**Vanylglycol**

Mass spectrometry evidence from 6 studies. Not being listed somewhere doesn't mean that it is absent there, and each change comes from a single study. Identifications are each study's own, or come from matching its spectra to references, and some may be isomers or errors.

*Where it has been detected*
* blood serum (Mus musculus): 2 studies
* feces (Mus musculus): 1 study
* brain (Rattus norvegicus): 1 study
* blood plasma (Rattus norvegicus): 1 study
* blood serum (Sus scrofa): 1 study

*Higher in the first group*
* middle cerebral artery occlusion stroke vs sham surgery, in brain of rats: 1.8-fold (n=6)
* preventive D-lactate-free probiotic vs none, both with DSS colitis, in feces of adult C57BL/6J mice: 1.8-fold (n=10)